Small molecules released by Staphylococcus aureus UAMS into saline

Staphylococcus aureus, including methicillin-resistant isolates, can cause catheter-associated urinary tract infections and carries its own urease. In this study it was one of six species profiled for modulating the urease activity of Proteus mirabilis. Cells grown to mid-log phase in broth were pelleted, resuspended in saline and incubated for 90 minutes with aeration. The liquid was then passed through 0.22 µm and 3 kDa filters to collect small molecules in the cell-free supernatant.

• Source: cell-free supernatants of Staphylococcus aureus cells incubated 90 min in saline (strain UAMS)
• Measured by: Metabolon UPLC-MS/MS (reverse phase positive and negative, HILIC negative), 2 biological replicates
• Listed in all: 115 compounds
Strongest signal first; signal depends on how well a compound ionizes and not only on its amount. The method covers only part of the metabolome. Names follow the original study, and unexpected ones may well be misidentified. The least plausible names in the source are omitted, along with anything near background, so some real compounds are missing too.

Rank	Metabolite	Detected in
1	Betaine	2/2
2	Phenylalanine	2/2
3	Arginine	2/2
4	Leucine	2/2
5	Proline	2/2
6	Adenine	2/2
7	Glutamic acid	2/2
8	Valine	2/2
9	Isoleucine	2/2
10	Lactic acid	2/2
11	Ornithine	2/2
12	Lysine	2/2
13	Sulfate (tentative)	2/2
14	Succinic acid	2/2
15	Glycerophosphocholine	2/2
16	Pyroglutamic acid	2/2
17	Alanine	2/2
18	Heptanoic acid	2/2
19	Aspartic acid	2/2
20	Asparagine	2/2
21	3-Amino-2-piperidone	2/2
22	Tryptophan	2/2
23	Uracil	2/2
24	Cyclo(Gly-Pro)	2/2
25	Taurine	2/2
26	Choline	2/2
27	Citrulline	2/2
28	Glycine	2/2
29	Creatinine	2/2
30	Malic acid	2/2
31	2,4-Dihydroxybutanoic acid	2/2
32	N-Acetylserine	2/2
33	Tyrosine	2/2
34	Erythronic acid (tentative)	2/2
35	Guanine	2/2
36	Methionine sulfoxide	2/2
37	Pipecolic acid	2/2
38	beta-Alanine	2/2
39	Nicotinic acid	2/2
40	5-Hydroxylysine	2/2
41	Citric acid	2/2
42	Oxalic acid	2/2
43	Creatine	2/2
44	Histidine	2/2
45	Orotic acid	2/2
46	Phosphocholine	2/2
47	3-Hydroxy-3-methylglutaric acid	2/2
48	Gly-Val	2/2
49	Aconitic acid	2/2
50	Cytidine	2/2
51	Uridine	2/2
52	N-Acetylhistidine	2/2
53	trans-4-Hydroxyproline	2/2
54	Thymine	2/2
55	2-Hydroxy-3-methylbutyric acid	2/2
56	Thioproline	2/2
57	Cyclo(Leu-Pro)	2/2
58	Fructoselysine	2/2
59	Mevalonic acid	2/2
60	N-Acetylthreonine	2/2
61	Pro-Gly	2/2
62	N-Acetylarginine	2/2
63	Phenyllactic acid	2/2
64	myo-Inositol	2/2
65	O-Acetylhomoserine	2/2
66	Benzoic acid	2/2
67	Arabonic acid or Xylonic acid	2/2
68	Glycerophosphoethanolamine	2/2
69	N-Acetylmethionine	2/2
70	N-Acetylglutamine	2/2
71	Pantothenic acid	2/2
72	2',3'-Cyclic GMP	2/2
73	Butyric acid or Isobutyric acid	2/2
74	2-Methylcitric acid or Homocitric acid	2/2
75	Threonic acid	2/2
76	2-Pyrrolidinone	1/2
77	N-Acetylglutamic acid	2/2
78	Ribonic acid	1/2
79	N-Acetylmethionine sulfoxide	2/2
80	Deoxyuridine	2/2
81	N-Acetylphenylalanine	2/2
82	2-Oxoglutaramic acid (tentative)	2/2
83	Cyclo(Phe-Pro) (tentative)	2/2
84	N-Acetylalanine	2/2
85	Cytidine 2',3'-cyclic phosphate	2/2
86	Mannonic acid (tentative)	2/2
87	N2-Acetylornithine	2/2
88	N-Acetylleucine	2/2
89	Nicotinamide riboside	1/2
90	N5-Acetylornithine	2/2
91	Pantoic acid	2/2
92	4-Hydroxyphenyllactic acid	2/2
93	7-Methylguanine	1/2
94	N-Acetylasparagine	2/2
95	Pseudouridine	2/2
96	N-Formylmethionine	2/2
97	Xanthosine	2/2
98	Uric acid	2/2
99	N6-Acetyllysine	2/2
100	N-Acetyltyrosine	2/2
101	Kynurenine	2/2
102	Thymidine	2/2
103	Glycerophosphoserine (tentative)	2/2
104	Cyclo(Gly-Phe)	2/2
105	Saccharopine	2/2
106	Indolelactic acid	2/2
107	2'-UMP (tentative)	2/2
108	Homocitrulline	2/2
109	3-Hydroxyhexanoic acid	1/2
110	NAD+	2/2
111	Dihydrouridine	2/2
112	Methylsuccinic acid	1/2
113	N2-Acetyllysine	2/2
114	N-Acetylmuramic acid	2/2
115	Dihydroorotic acid	1/2

Glycine betaine leads by a wide margin; staphylococci accumulate this compatible solute to cope with osmotic stress. Arginine and ornithine are also prominent, and citrulline is present, consistent with arginine catabolism. Some compounds may be carried over from the rich growth broth.